Xylose

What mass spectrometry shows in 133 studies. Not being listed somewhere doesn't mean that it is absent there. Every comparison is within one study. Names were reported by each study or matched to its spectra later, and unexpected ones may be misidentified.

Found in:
  feces (Mus musculus); 16 studies
  feces (Homo sapiens); 15 studies
  blood plasma (Homo sapiens); 11 studies
  urine (Homo sapiens); 7 studies
  blood serum (Homo sapiens); 6 studies
  blood serum (Mus musculus); 6 studies
  cecal contents (Mus musculus); 5 studies
  leaf (Nicotiana tabacum); 3 studies
  seed (Arabidopsis thaliana); 2 studies
  root (Arabidopsis thaliana); 2 studies
  colon contents (Mus musculus); 2 studies
  blood plasma (Mus musculus); 2 studies
  feces (Sus scrofa); 2 studies
  leaf (Amaranthus cruentus); 1 study
  leaf (Amaranthus hypochondriacus); 1 study
  hindgut (Apis mellifera); 1 study
  leaf (Arabidopsis thaliana); 1 study
  shoot (Arabidopsis thaliana); 1 study
  taproot (Beta vulgaris); 1 study
  milk (Bos taurus); 1 study
  guard cells (Brassica napus); 1 study
  rectal contents (Capra hircus); 1 study
  rumen fluid (Capra hircus); 1 study
  shoot apical meristem (Carica papaya); 1 study
  cultured cells (Chlamydomonas reinhardtii); 1 study
  needle (Cryptomeria fortunei); 1 study
  leaf (Cucumis sativus); 1 study
  cultured cells (Ditylum sp.); 1 study
  third instar larva (Drosophila melanogaster); 1 study
  feces (Felis catus); 1 study
  ileal contents (Gallus gallus); 1 study
  cecal contents (Gallus gallus); 1 study
  fruit peel (Garcinia mangostana); 1 study
  fruit flesh (Garcinia mangostana); 1 study
  leaf (Glycine soja); 1 study
  root (Glycine soja); 1 study
  breast milk (Homo sapiens); 1 study
  meconium (Homo sapiens); 1 study
  leaf (Hordeum vulgare); 1 study
  shoot (Lotus japonicus); 1 study
  bud (Lycium barbarum); 1 study
  root (Medicago sativa); 1 study
  seed (Medicago truncatula); 1 study
  hepatocellular carcinoma (Mus musculus); 1 study
  liver (Mus musculus); 1 study
  intestinal contents (Mus musculus); 1 study
  intestinal contents (Mus musculus with Escherichia coli); 1 study
  fetal serum (Mus musculus); 1 study
  leaf (Nicotiana tabacum with Enterobacter hormaechei); 1 study
  seed (Oryza sativa); 1 study
  rumen contents (Ovis aries); 1 study
  fruit (Panax ginseng); 1 study
  leaf (Piper sarmentosum); 1 study
  flower (Piper sarmentosum); 1 study
  fruit (Piper sarmentosum); 1 study
  root (Piper sarmentosum); 1 study
  leaf (Pisum sativum); 1 study
  root (Populus tremula × Populus tremuloides); 1 study
  root (Populus x canescens); 1 study
  root (Populus x canescens with Paxillus involutus); 1 study
  cecal content (Rattus norvegicus); 1 study
  urine (Rattus norvegicus); 1 study
  feces (Rattus norvegicus); 1 study
  ovary (Solanum lycopersicum); 1 study
  leaf (Solanum tuberosum); 1 study
  root (Sorghum bicolor); 1 study
  whole plant (Spirodela polyrhiza); 1 study
  blood serum (Sus scrofa); 1 study
  jejunal contents (Sus scrofa); 1 study
  feces (Taeniopygia guttata); 1 study
  cultured cells (Thalassiosira sp.); 1 study
  grain flour (Triticum aestivum); 1 study
  leaf (Undaria pinnatifida); 1 study
  leaf (Vitis vinifera); 1 study
  agricultural soil (microbial community); 1 study
  grassland soil (microbial community); 1 study
  hindgut (microbial community with Apis mellifera); 1 study
  hot spring microbial mat (microbial community); 1 study
  supragingival dental plaque (microbial community with Homo sapiens); 1 study
  rhizosphere soil (microbial community with Glycine max); 1 study

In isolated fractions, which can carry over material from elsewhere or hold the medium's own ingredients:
  leaf surface, surface wash (Arabidopsis thaliana); 1 study
  root exudate (Haloxylon ammodendron); 1 study
  leaf, apoplast (Hordeum vulgare); 1 study
  leaf, apoplast (Hordeum vulgare with Xanthomonas translucens); 1 study
  leaf surface, surface exudates (Lactuca sativa with Escherichia coli); 1 study

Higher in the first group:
  human EDTA blood plasma from adults in HLA-identical sibling stem cell transplant pairs | transplant recipients at acute GVHD onset vs healthy sibling donors | 1.6-fold (n=26)
  feces of mice | antibiotic treatment vs none, both PRV-infected (2 dpi) | 7.7-fold (n=4)
  topsoil (0–10 cm) from field plots of a grassland plant-exclusion experiment | bare (plant exclusion) vs vegetated grassland | 1.7-fold (n=7)
  leaves of field-grown Vitis vinifera 'Malvasia Fina' vines | esca scorched vs chlorotic leaves | 1.5-fold (n=6)
  mesophyll apoplastic fluid from leaves of barley (Hordeum vulgare cv. Morex) | X. translucens pv. undulosa vs water infiltration, 24 h | 1.8-fold (n=4)
  ovaries of Solanum lycopersicum cv. Micro-Tom plants | pollinated vs unpollinated, 2 days after anthesis, wild type | 3.6-fold (n=6)
  ovaries of Solanum lycopersicum cv. Micro-Tom plants | pollinated vs unpollinated, 4 days after anthesis, wild type | 9.6-fold (n=6)
  ovaries of Solanum lycopersicum cv. Micro-Tom plants | procera mutant vs wild type, unpollinated, 2 days after anthesis | 4.9-fold (n=6)
  ovaries of Solanum lycopersicum cv. Micro-Tom plants | procera mutant vs wild type, unpollinated, 4 days after anthesis | 12-fold (n=6)
  non-dormant imbibed seeds of Arabidopsis thaliana | 27 h vs 15 h imbibition, Col seeds | 1.9-fold (n=3)
  taproots of greenhouse-grown sugarbeet (Beta vulgaris) plants | 120 d storage at 5 °C vs at harvest | 6.9-fold (n=6)
  taproots of greenhouse-grown sugarbeet (Beta vulgaris) plants | 40 d storage at 12 °C vs at harvest | 7.7-fold (n=6)
  taproots of greenhouse-grown sugarbeet (Beta vulgaris) plants | 120 d storage at 12 °C vs at harvest | 15-fold (n=6)
  taproots of greenhouse-grown sugarbeet (Beta vulgaris) plants | storage at 12 °C vs 5 °C, both for 40 d | 3-fold (n=6)
  taproots of greenhouse-grown sugarbeet (Beta vulgaris) plants | storage at 12 °C vs 5 °C, both for 120 d | 1.8-fold (n=6)

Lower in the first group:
  EDTA blood plasma of adults | transplant recipients at acute GvHD onset vs healthy sibling donors | 2.1-fold (n=12)
  blood serum of 7-week-old female C57BL/6 mice | Charles River (hyperparasitemia-susceptible) vs Jackson (resistant) vendor mice | 3.1-fold (n=6)
  feces of pet cats | alimentary small cell lymphoma vs healthy | 3.9-fold (n=11)
  colonic and rectal feces of neonatal Wistar rats | hypoxic-ischemic brain damage vs sham surgery, both given saline | 1.8-fold (n=6)
  feces of female C57BL/6J mice | antibiotic treatment vs untreated | 3.1-fold (n=8)
  roots of potted hybrid aspen (Populus tremula × P. tremuloides) plants | prolonged 150 mM NaCl vs water, lhy-10 RNAi line | 3-fold (n=4)
  shoots of 28-day-old soil-grown Lotus japonicus Gifu plants | stepwise NaCl to 150 mM vs no salt | 1.7-fold (n=7)
  shoots of 28-day-old soil-grown Lotus japonicus Gifu plants | 75 mM NaCl from germination vs no salt | 1.5-fold (n=6)
  shoots of soil-grown Lotus japonicus Gifu plants at 28 days | NaCl stepwise to 150 mM vs no salt | 1.7-fold (n=6)
  shoots of soil-grown Lotus japonicus Gifu plants at 28 days | 75 mM NaCl from germination vs no salt | 1.5-fold (n=4)
  urine (spot and 24-h) of adults in an inpatient feeding trial | ultra-processed diet vs unprocessed diet (2 weeks each, crossover) | 2.5-fold (n=20)